Tryptophan-pathway metabolites in the brain of sham-exposed mice

Mice were handled as controls in a radiofrequency-radiation study. They were placed in the exposure box for one hour a day for 35 days with the 4.9 GHz source switched off, and their brains were then collected. A targeted LC-MS/MS panel measured tryptophan and its metabolites along the serotonin, kynurenine/NAD and microbial indole branches.

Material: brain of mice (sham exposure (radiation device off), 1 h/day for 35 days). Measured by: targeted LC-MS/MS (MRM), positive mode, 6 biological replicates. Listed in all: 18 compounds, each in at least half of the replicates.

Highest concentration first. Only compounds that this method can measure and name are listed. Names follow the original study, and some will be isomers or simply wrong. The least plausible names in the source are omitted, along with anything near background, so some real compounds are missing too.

  Nicotinamide
  Tryptophan
  5-Hydroxyindoleacetic acid
  Nicotinic acid
  Indole
  Quinolinic acid
  Xanthurenic acid
  Indolelactic acid
  Serotonin
  Indole-3-carboxaldehyde
  Kynurenine
  Indoxyl sulfate
  Indole-3-carboxylic acid
  Tryptamine
  Indole-3-propionic acid
  N-Acetylserotonin
  3-Hydroxykynurenine
  Indole-3-acetamide

The panel covers only tryptophan-derived compounds, so the ranking is within that pathway. Nicotinamide and tryptophan itself dominate, and the serotonin breakdown product 5-hydroxyindoleacetic acid exceeds serotonin. Microbially produced indoles such as indole, indoxyl sulfate and indole-3-propionic acid are also detected; they reach the brain through the circulation, and whole brain tissue also contains some blood.